Polar metabolites in mouse CD8+ T cells 24 h after anti-CD3/anti-CD28 activation versus naive cells

Mouse splenic CD8+ T cells were activated in vitro with plate-bound anti-CD3, soluble anti-CD28 and IL-2, and sampled after 24 h alongside unstimulated cells. Equal cell numbers were extracted and the polar fraction was analysed by HILIC with negative-mode mass spectrometry.

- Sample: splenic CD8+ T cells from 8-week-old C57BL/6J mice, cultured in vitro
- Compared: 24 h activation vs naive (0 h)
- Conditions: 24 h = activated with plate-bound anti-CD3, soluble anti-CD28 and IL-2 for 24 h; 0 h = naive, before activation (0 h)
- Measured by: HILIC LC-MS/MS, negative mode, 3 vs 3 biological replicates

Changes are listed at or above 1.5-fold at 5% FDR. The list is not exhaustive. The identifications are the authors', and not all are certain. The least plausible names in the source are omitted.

Of 63 compounds compared, 10 were higher and 2 lower in “24 h” than in “0 h”.

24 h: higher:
- Glutathione | 24-fold, q=9e-07
- Orotidine | 12-fold, q=4e-06
- Pantothenic acid | 5.1-fold, q=8e-05
- Malic acid | 4-fold, q=0.0003
- S-Adenosylhomocysteine | 3.1-fold, q=0.0009
- Glutamic acid | 3-fold, q=0.0006
- Ala-Val | 2.8-fold, q=0.008
- Proline | 1.9-fold, q=0.01
- UDP-N-acetylglucosamine | 1.9-fold, q=0.01
- N-Glycolylneuraminic acid | 1.6-fold, q=0.05

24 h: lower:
- ADP | 5.9-fold, q=0.0008
- Threonic acid | 2.6-fold, q=0.001

Glutathione rises most strongly, with orotidine, pantothenic acid, malic acid and S-adenosylhomocysteine also up. ADP falls sharply. Activated cells enlarge, so part of any rise per cell may reflect greater cell mass.